GlcCer 42:1;O2

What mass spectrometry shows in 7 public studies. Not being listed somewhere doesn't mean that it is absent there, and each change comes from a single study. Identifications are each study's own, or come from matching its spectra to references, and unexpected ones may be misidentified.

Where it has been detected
• blood plasma (Homo sapiens); 2 studies
• blood serum (Homo sapiens); 2 studies
• breast cancer cell lines (Homo sapiens); 1 study
• THP-1 macrophages (Homo sapiens); 1 study
• liver (Mus musculus); 1 study